13,14-Dihydro-15-keto-PGE2

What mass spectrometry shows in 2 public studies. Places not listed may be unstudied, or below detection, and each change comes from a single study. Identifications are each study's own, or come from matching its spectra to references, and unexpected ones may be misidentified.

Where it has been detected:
- nasal mucus (Homo sapiens) | 1 study
- bronchoalveolar lavage fluid (Mus musculus) | 1 study
- bronchoalveolar lavage fluid (Mus musculus with Influenza A virus) | 1 study

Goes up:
- influenza PR8 infection, 200 PFU (day 3) vs mock, in bronchoalveolar lavage fluid of C57BL/6 mice: 3.9-fold (n=10)
- influenza PR8 infection, 200 PFU (day 7) vs mock, in bronchoalveolar lavage fluid of C57BL/6 mice: 2.6-fold (n=10)
- influenza PR8 infection (6 days) vs mock (PBS, 19 days), in bronchoalveolar lavage fluid of C57BL/6 mice: 7.1-fold (n=4)
- influenza PR8 infection (9 days) vs mock (PBS, 19 days), in bronchoalveolar lavage fluid of C57BL/6 mice: 9.4-fold (n=4)
- influenza PR8 infection (11 days) vs mock (PBS, 19 days), in bronchoalveolar lavage fluid of C57BL/6 mice: 6.7-fold (n=4)
- influenza PR8 infection (13 days) vs mock (PBS, 19 days), in bronchoalveolar lavage fluid of C57BL/6 mice: 3.8-fold (n=3)
- influenza PR8 infection (day 3) vs PBS mock, in bronchoalveolar lavage fluid of C57BL/6 mice: 3.1-fold (n=5)
- influenza PR8 infection (day 6) vs PBS mock, in bronchoalveolar lavage fluid of C57BL/6 mice: 6.8-fold (n=5)
- influenza PR8 infection (day 9) vs PBS mock, in bronchoalveolar lavage fluid of C57BL/6 mice: 4.3-fold (n=5)
- influenza X31 day 3 vs mock (PBS, day 13), in bronchoalveolar lavage fluid of C57BL/6 mice: 4-fold (n=4)
- influenza X31 day 5 vs mock (PBS, day 13), in bronchoalveolar lavage fluid of C57BL/6 mice: 4.8-fold (n=4)
- influenza X31 day 7 vs mock (PBS, day 13), in bronchoalveolar lavage fluid of C57BL/6 mice: 4.4-fold (n=4)
- influenza PR8 day 6 vs mock (PBS, day 13), in bronchoalveolar lavage fluid of C57BL/6 mice: 4.2-fold (n=4)
- influenza PR8 day 9 vs mock (PBS, day 13), in bronchoalveolar lavage fluid of C57BL/6 mice: 3.4-fold (n=4)